MGDG 36:2

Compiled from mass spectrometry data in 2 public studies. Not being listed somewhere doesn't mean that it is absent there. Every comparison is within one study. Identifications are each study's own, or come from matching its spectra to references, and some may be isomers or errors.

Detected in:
- leaf (Solanum lycopersicum): 1 study
- fruit pericarp (Solanum lycopersicum): 1 study
- ocean water column (microbial community): 1 study